Lipids detected in negative-ion LC-MS/MS of Clinacanthus nutans leaf extract fractions

Solvent fractions of an ethanol extract of dried Clinacanthus nutans leaves were each partitioned between methanol/water and methyl tert-butyl ether. The upper, nonpolar phase was analysed by reversed-phase LC-MS/MS in negative-ion mode, with a lipidomics annotation workflow. The names reported across all fractions are listed together.

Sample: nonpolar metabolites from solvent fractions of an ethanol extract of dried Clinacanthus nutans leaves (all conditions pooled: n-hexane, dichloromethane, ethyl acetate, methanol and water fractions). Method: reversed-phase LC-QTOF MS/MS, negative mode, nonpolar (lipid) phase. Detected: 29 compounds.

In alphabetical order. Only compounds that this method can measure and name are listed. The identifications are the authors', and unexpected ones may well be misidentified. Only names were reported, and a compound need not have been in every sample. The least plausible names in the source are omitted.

Apigenin
Arachidic acid
Behenic acid
Cer 18:0;O3/22:0(2OH)
Cer 18:0;O3/24:0(2OH)
Cer 18:1;O3/22:0(2OH)
Cer 18:1;O3/24:0(2OH)
DGDG 16:0_18:3
FA 16:1
FA 18:1
FA 18:2
FA 18:3
FA 28:0
FA 30:0
Heptadecanoic acid
Hexacosanoic acid
HexCer 18:1;O3/22:0;O
HexCer 18:1;O3/24:0;O
Lauric acid
Lignoceric acid
MGDG 18:3_18:3
Myristic acid
Palmitic acid
Pentadecanoic acid
SQDG 16:0_16:0
SQDG 16:0_18:1
SQDG 16:0_18:3
SQDG 34:3
Stearic acid

Chloroplast membrane glycolipids are well represented: sulfoquinovosyl, monogalactosyl and digalactosyl diacylglycerols, many carrying 18:3 (linolenic) chains. The ceramides and hexosylceramides are built on trihydroxy sphingoid bases with 2-hydroxylated very-long-chain fatty acids, the usual sphingolipid pattern of plants. Very-long-chain saturated fatty acids up to 30 carbons, typical of leaf waxes, are also present.